== Metabolites detected in human H1792 KRAS G12C lung cancer cells by positive-mode HILIC LC-MS ==

H1792 cells, a human KRAS G12C-mutant non-small cell lung cancer line, were treated with a non-targeting or a GSTZ1 siRNA, with or without the covalent KRAS G12C inhibitor sotorasib. GSTZ1 isomerizes maleylacetoacetate in tyrosine catabolism and uses glutathione as a cofactor. Polar extracts of the cell pellets were separated by HILIC and measured in positive ion mode. The page lists the names identified across all conditions together, without amounts.

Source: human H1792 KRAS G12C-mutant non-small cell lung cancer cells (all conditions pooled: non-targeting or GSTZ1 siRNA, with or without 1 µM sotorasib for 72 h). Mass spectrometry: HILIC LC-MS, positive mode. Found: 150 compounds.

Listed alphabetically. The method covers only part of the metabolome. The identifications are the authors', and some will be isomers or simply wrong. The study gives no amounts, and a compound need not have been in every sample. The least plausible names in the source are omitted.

• 2-Phosphoglyceric acid
• 3-Phosphoglyceric acid
• 5'-Methylthioadenosine
• 5-Methyltetrahydrofolic acid
• 6-Phosphogluconic acid
• Acetyl-CoA
• Adenine
• Adenosine
• ADMA
• ADP
• ADP-ribose
• Alanine
• AMP
• Arginine
• Asparagine
• Aspartic acid
• ATP
• beta-Alanine
• Betaine
• CAR 16:0
• CAR 18:0
• CAR 18:1
• CAR 2:0
• CAR 3:0
• CAR 4:0
• CAR 5:0
• Carnitine
• CDP-choline
• CDP-ethanolamine
• Choline
• Citrulline
• CMP
• Creatine
• Creatinine
• CTP
• Cys-Gly
• Cystathionine
• Cystine
• Cytidine
• dAMP
• dCMP
• Deoxyadenosine
• Deoxycytidine
• Deoxyguanosine
• Deoxyuridine
• dGMP
• dGTP
• Dihydroorotic acid
• Docosahexaenoic acid
• dTMP
• dUMP
• Ethanolamine
• FAD
• Folic acid
• Fructose 1,6-bisphosphate
• Fructose 6-phosphate
• GDP
• GDP-mannose
• Glucosamine 6-phosphate
• Glucose
• Glucose 1-phosphate
• Glucose 6-phosphate
• Glutamic acid
• Glutamine
• Glutarylcarnitine
• Glutathione
• Glutathione disulfide
• Glyceraldehyde 3-phosphate
• Glycerol 3-phosphate
• Glycine
• GMP
• GTP
• Guanine
• Guanosine
• Histidine
• HMG-CoA
• Hypotaurine
• Hypoxanthine
• IMP
• Inosine
• Isoleucine
• Kynurenine
• Leucine
• Lysine
• Malonyl-CoA
• Mannose
• Mannose 6-phosphate
• Methionine
• N-Acetylalanine
• N-Acetylaspartic acid
• N-Acetylglucosamine
• N-Acetylneuraminic acid
• N6,N6,N6-Trimethyllysine
• NAD+
• NADP+
• NADPH
• Nicotinic acid
• NMN
• Oleic acid
• Oleoyl-CoA
• Ophthalmic acid
• Ornithine
• Orotic acid
• Palmitoyl-CoA
• Pantothenic acid
• PE 16:0_16:0
• Phenylalanine
• Phosphocholine
• Phosphocreatine
• Phosphoenolpyruvic acid
• Phosphoethanolamine
• Phosphoserine
• Proline
• Pseudouridine
• Pyridoxal
• Pyridoxal 5'-phosphate
• Pyridoxine
• Pyroglutamic acid
• Riboflavin
• Ribose 5-phosphate
• S-Adenosylhomocysteine
• S-Adenosylmethionine
• SAICAR
• Serine
• Sphinganine
• Stearoyl-CoA
• Succinyl-CoA
• Taurine
• Thiamine
• Thiamine monophosphate
• Thiamine pyrophosphate
• Threonine
• Thymidine
• trans-4-Hydroxyproline
• Tryptophan
• Tyrosine
• UDP
• UDP-glucose
• UDP-glucuronic acid
• UDP-N-acetylglucosamine
• UMP
• Uracil
• Urea
• Uridine
• UTP
• Valine
• Xanthine
• Xanthosine
• Xanthosine 5'-monophosphate
• Xylulose 5-phosphate

The names span central carbon metabolism, nucleotides and nucleosides, amino acids, cofactors such as NAD+, NADPH, FAD, acetyl-CoA and S-adenosylmethionine, and short- to long-chain acylcarnitines. Glutathione and glutathione disulfide were both detected. Choline, folic acid and pyridoxine may partly reflect the culture medium.